## Metabolites annotated in human serum from smokers and never-smokers by HILIC LC-MS in negative ion mode

Serum was taken from adult smokers and never-smokers after 48 hours of clinical confinement on a controlled diet that excluded caffeine, alcohol and grilled, fried or smoked food. Small polar molecules were extracted with isopropanol, separated by hydrophilic interaction chromatography and detected by high-resolution mass spectrometry with negative electrospray ionisation. The names listed were annotated across all samples together, without distinguishing the two groups.

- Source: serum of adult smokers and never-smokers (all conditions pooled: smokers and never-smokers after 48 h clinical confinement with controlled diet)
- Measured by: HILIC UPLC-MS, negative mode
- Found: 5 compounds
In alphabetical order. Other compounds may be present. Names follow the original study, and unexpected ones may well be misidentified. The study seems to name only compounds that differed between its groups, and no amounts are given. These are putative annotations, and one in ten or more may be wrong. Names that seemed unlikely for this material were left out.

- Androsterone sulfate
- Argininosuccinic acid
- Hypoxanthine
- Phenylalanine
- Serine

The annotations span amino acids (phenylalanine, serine), the urea-cycle intermediate argininosuccinic acid, the purine degradation product hypoxanthine and the sulfated androgen metabolite androsterone sulfate. These are all normal constituents of circulating blood. The list is a small sample of what the assay detects and not a survey of serum composition.